Metabolites in flowers of Oldenlandia diffusa (positive-ion mode)

Oldenlandia diffusa (Hedyotis diffusa) is a Rubiaceae herb used in traditional Chinese medicine. Flowers were collected at flowering from plants grown in one nursery, each sample pooling six plants. They were profiled by widely targeted UPLC-MS/MS in multiple reaction monitoring mode.

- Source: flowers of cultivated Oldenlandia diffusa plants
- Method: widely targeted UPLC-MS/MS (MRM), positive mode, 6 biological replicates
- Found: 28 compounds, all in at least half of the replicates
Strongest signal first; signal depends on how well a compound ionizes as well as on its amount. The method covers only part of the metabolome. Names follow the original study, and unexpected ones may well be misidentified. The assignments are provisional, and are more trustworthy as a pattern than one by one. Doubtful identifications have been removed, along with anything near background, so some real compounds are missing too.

- Luteolin 7-glucoside (tentative)
- Pipecolic acid
- Neochlorogenic acid
- Betaine
- 1-Hydroxy-2-methylanthraquinone (tentative)
- Scopoletin (tentative)
- Nicotianamine
- 2-Aminoadipic acid
- Choline
- Cyanidin 3-glucoside
- Spermine
- Tyramine
- 4-Hydroxycinnamic acid
- Benzoic acid
- Cycloartenol
- Putrescine
- Dehydroscandoside
- N-Acetylputrescine
- Geniposide
- Agmatine
- 4,5-Dicaffeoylquinic acid
- Catechin
- Apigenin 7-glucoside (tentative)
- Caffeylscandoside
- Methylasperuloside
- Carnitine
- Asperuloside
- 6-Methoxygeniposidic acid

Luteolin 7-glucoside is by far the strongest signal, and the anthocyanin cyanidin 3-glucoside is also present. Iridoid glycosides such as geniposide, dehydroscandoside and methylasperuloside occur at low levels, alongside polyamines. Response differs between compounds, so these ranks are approximate.